# TG 16:1_16:1_16:1

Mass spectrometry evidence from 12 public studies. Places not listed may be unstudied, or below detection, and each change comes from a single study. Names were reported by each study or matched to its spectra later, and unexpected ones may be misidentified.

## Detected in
liver (Mus musculus): 2 studies
embryo (Anopheles gambiae): 1 study
BmN cells (Bombyx mori): 1 study
whole adult (Drosophila melanogaster): 1 study
cultured cells (Emiliania huxleyi): 1 study
cultured cells (Emiliania huxleyi with Emiliania huxleyi virus): 1 study
HepG2 cells (Homo sapiens): 1 study
gastrocnemius muscle (Mus musculus): 1 study
heart (Mus musculus): 1 study
milk (Mus musculus): 1 study
skin (Mus musculus): 1 study
cultured cells (Saccharomyces cerevisiae): 1 study

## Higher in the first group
palmitate (0.25 mM, 24 h) vs untreated, in human HepG2 hepatoma cells: 5.4-fold (n=3)

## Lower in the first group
maternal AgTL2 knockdown vs dsGFP control, embryos at 22-24 h after laying, in embryos laid by blood-fed Anopheles gambiae females: 1.9-fold (n=3)
maternal AgTL2 knockdown vs dsGFP control, embryos at 36-38 h after laying, in embryos laid by blood-fed Anopheles gambiae females: 3.2-fold (n=3)
36-38 h vs 4-6 h after laying, dsGFP control embryos, in embryos laid by blood-fed Anopheles gambiae females: 1.9-fold (n=3)